**Human plasma, whole blood and red cell metabolites across 10, 34 and 58 hours of fasting**

Healthy young adult volunteers fasted for up to 58 hours, taking only calorie-free drinks. Blood was drawn each morning at 10, 34 and 58 hours. Each draw was split into whole blood, plasma and red blood cells, and each part was quenched immediately in cold methanol. The extracts were analysed by hydrophilic-interaction LC-MS in negative ion mode.

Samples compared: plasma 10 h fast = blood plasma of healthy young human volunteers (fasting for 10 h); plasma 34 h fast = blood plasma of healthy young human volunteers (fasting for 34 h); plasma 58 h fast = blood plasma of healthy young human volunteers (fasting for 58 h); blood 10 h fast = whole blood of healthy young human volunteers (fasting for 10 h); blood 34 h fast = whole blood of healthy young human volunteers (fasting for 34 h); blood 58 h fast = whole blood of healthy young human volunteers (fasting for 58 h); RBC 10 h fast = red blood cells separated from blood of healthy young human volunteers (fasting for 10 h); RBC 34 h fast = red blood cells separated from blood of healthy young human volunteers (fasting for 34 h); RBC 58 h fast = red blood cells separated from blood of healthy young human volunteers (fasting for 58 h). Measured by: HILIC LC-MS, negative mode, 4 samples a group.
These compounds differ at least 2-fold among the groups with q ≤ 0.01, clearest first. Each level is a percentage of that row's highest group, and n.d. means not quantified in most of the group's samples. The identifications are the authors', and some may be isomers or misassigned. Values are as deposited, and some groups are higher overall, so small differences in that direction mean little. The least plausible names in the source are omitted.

Molecule	plasma 10 h fast	plasma 34 h fast	plasma 58 h fast	blood 10 h fast	blood 34 h fast	blood 58 h fast	RBC 10 h fast	RBC 34 h fast	RBC 58 h fast
Diphosphoglyceric acid	<1	<1	<1	44	63	62	71	87	100
Glutathione disulfide	<1	<1	<1	60	62	67	91	83	100
NADP+	<1	<1	<1	63	67	67	96	93	100
NAD+	<1	<1	<1	46	49	57	74	76	100
Ophthalmic acid	<1	<1	<1	17	36	59	31	53	100
ATP	<1	1	1	53	71	72	81	92	100
2-Aminobutyric acid	1	2	2	49	62	67	74	92	100
IMP	<1	<1	1	44	52	52	100	91	96
CAR 2:0	<1	1	1	47	69	73	80	89	100
AMP	2	2	2	42	52	59	86	89	100
GTP	1	2	2	49	74	67	72	100	100
UDP-glucose	2	3	3	56	73	79	85	89	100
Nicotinamide	2	2	2	39	63	53	63	100	77
Ergothioneine	<1	<1	<1	57	62	65	87	86	100
GDP	2	3	4	51	81	77	80	95	100
6-Phosphogluconic acid	2	25	100	1	27	87	1	20	67
Glucose 6-phosphate	4	5	6	48	60	67	75	74	100
Pentose phosphate	3	5	6	37	50	62	76	78	100
UMP	6	6	5	50	78	62	66	100	89
Aspartic acid	5	3	2	50	56	59	90	86	100
UDP-glucuronic acid	5	6	7	65	78	79	87	76	100
GDP-glucose	3	3	3	74	77	80	90	74	100
Creatine	4	6	7	56	69	77	88	88	100
Gluconic acid	6	6	4	57	70	69	89	100	92
2-Oxobutanoic acid	8	42	100	7	43	91	8	38	70
Malic acid	17	24	29	47	66	74	73	97	100
Ketoleucine	29	64	100	21	53	77	16	36	43
2-Hydroxybutyric acid	6	23	30	12	19	54	15	36	100
UDP-N-acetylglucosamine	14	15	14	75	80	81	98	84	100
3-Methyl-2-oxobutanoic acid	27	62	100	23	61	81	21	48	58
Citric acid	68	99	100	42	61	67	27	37	39
Glutamic acid	21	24	22	58	77	66	89	86	100
3-Hydroxybutyric acid	63	86	100	35	56	77	12	23	48
Sedoheptulose 7-phosphate	18	25	32	87	100	100	73	52	71
Arginine	85	100	79	61	72	60	45	35	29
Glycochenodeoxycholic acid	100	35	17	80	35	12	57	20	6
Succinic acid	60	100	80	45	60	56	33	47	44
Uridine	37	76	100	33	86	94	37	82	93
Pantothenic acid	22	37	60	46	67	87	63	79	100
Xanthine	21	72	86	26	84	96	32	88	100
Ornithine	58	53	46	79	83	59	100	96	79
Glyceric acid	92	100	91	73	92	92	56	61	41
N-Acetylaspartic acid	78	90	100	59	67	72	48	62	69

Red-cell compounds such as 2,3-diphosphoglycerate, glutathione disulfide, NADP+ and ATP are near zero in plasma, which points to a clean separation. 6-Phosphogluconate, 2-oxobutanoate and the branched-chain keto acids rise with fasting in all three fractions, while glycochenodeoxycholate falls. Overall signal also creeps upward with time in every fraction, so small upward drifts within one fraction deserve caution.